## PS 18:0_18:0

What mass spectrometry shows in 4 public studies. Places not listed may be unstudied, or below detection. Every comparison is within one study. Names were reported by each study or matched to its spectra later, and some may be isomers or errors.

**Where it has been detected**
  jejunal contents (Bos taurus)	1 study
  HCT116 cells (Homo sapiens)	1 study
  skin (Mus musculus)	1 study
  blubber (Tursiops truncatus)	1 study